Isoursodeoxycholic acid sulfate

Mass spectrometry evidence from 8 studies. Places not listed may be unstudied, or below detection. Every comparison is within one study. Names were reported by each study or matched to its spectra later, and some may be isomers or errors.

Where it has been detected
• blood plasma (Homo sapiens)	3 studies
• feces (Homo sapiens)	2 studies
• urine (Homo sapiens)	1 study
• meconium (Homo sapiens)	1 study
• blood serum (Homo sapiens)	1 study
• cecal contents (Mus musculus)	1 study